== Metabolites in the culture medium of Acinetobacter lwoffii grown alone in DMEM for 30 h ==

Acinetobacter lwoffii is an aerobic Gram-negative bacterium that is found on human skin and mucosa. Here it was grown without host cells for 30 h in DMEM with 10% fetal bovine serum, the same medium used for the human cervical cells. The culture supernatant was profiled by untargeted reverse-phase LC-MS in positive ion mode, as the bacterium-only reference for a co-culture with ECT1/E6E7 cervical epithelial cells.

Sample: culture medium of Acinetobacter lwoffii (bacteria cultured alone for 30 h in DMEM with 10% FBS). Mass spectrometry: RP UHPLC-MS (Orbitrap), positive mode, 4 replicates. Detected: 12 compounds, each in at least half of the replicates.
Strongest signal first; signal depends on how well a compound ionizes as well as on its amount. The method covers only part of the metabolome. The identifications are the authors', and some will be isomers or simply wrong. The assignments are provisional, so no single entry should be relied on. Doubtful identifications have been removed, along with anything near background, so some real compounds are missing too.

Isoleucine; Tryptophan; Methionine; Pyridoxamine; Histidine; Folic acid; Sphinganine; LPC 16:0; Nicotinamide; LPC 18:1; Spermidine; CAR 4:0.

Components of the mammalian culture medium, such as essential amino acids, folic acid and B vitamins, dominate the list. This is medium conditioned by the bacteria, not bacterial cell content.